**PC 16:1_16:1**

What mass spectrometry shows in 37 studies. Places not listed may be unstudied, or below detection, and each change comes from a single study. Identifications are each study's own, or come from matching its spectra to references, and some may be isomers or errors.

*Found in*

cultured cells (Candida albicans) — 2 studies
HCT116 cells (Homo sapiens) — 2 studies
HepG2 cells (Homo sapiens) — 2 studies
A549 cells (Homo sapiens) — 2 studies
cultured cells (Candida glabrata) — 1 study
whole adult (Drosophila melanogaster) — 1 study
head (Drosophila melanogaster) — 1 study
whole body (Drosophila melanogaster) — 1 study
NCI-H2452 cells (Homo sapiens) — 1 study
HEK293T cells (Homo sapiens) — 1 study
MDA-MB-231 cells (Homo sapiens) — 1 study
Huh7 cells (Homo sapiens) — 1 study
iPSC-derived brain organoids (Homo sapiens) — 1 study
breast cancer xenograft (Homo sapiens with Mus musculus) — 1 study
breast cancer xenograft (Homo sapiens with Mus musculus with Gallus gallus) — 1 study
AGS cells (Homo sapiens) — 1 study
HEC-1-B cells (Homo sapiens) — 1 study
A549 cells (Homo sapiens with Alphainfluenzavirus influenzae) — 1 study
SH-SY5Y cells (Homo sapiens) — 1 study
gingiva (Homo sapiens) — 1 study
blood serum (Homo sapiens) — 1 study
PANC-1 cells (Homo sapiens) — 1 study
cultured cells (Komagataella phaffii) — 1 study
BV-2 cells (Mus musculus) — 1 study
skin wound (Mus musculus) — 1 study
C2C12 cells (Mus musculus) — 1 study
hepatocytes (Mus musculus) — 1 study
liver (Mus musculus) — 1 study
retina (Mus musculus) — 1 study
alveolar macrophages (Mus musculus) — 1 study
blood serum (Rattus norvegicus) — 1 study
liver (Rattus norvegicus) — 1 study
cultured cells (Saccharomyces cerevisiae) — 1 study
backfat (Sus scrofa) — 1 study

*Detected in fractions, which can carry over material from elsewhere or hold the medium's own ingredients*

flight muscle, mitochondria (Drosophila melanogaster) — 1 study

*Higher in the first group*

AM580 vs untreated, both MERS-CoV infected (24 h) [human Calu-3 lung adenocarcinoma cells]: 2-fold (n=4)
ASN2 deletion vs wild type, both 3 h in DMEM [Candida glabrata cells incubated in DMEM]: 1.6-fold (n=6)
Rhein hydrogel vs vehicle [biofilm-infected diabetic skin wound tissue of C57BL/6J mice]: 3.1-fold (n=3)
high sugar diet (7 days) vs control diet, both fasted [bodies (thorax and abdomen) of adult male Drosophila melanogaster (w1118CS)]: 1.6-fold (n=5)
high sugar diet (7 days) vs control diet, both refed with glucose [bodies (thorax and abdomen) of adult male Drosophila melanogaster (w1118CS)]: 1.9-fold (n=5)

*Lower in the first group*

Newcastle disease virus infection (MOI 3, 24 h) vs mock [human A549 lung carcinoma cells]: 3.1-fold (n=5)
chick CAM engraftment vs ex vivo slice culture, day 9 [human primary triple-negative breast cancer patient-derived xenograft tumour tissue]: 1.6-fold (n=3)
MERS-CoV infection (24 h) vs mock [human Calu-3 lung adenocarcinoma cells]: 2.1-fold (n=4)
ECI2 overexpression vs negative control vector [human HCT116 colorectal cancer cells]: 1.8-fold (n=3)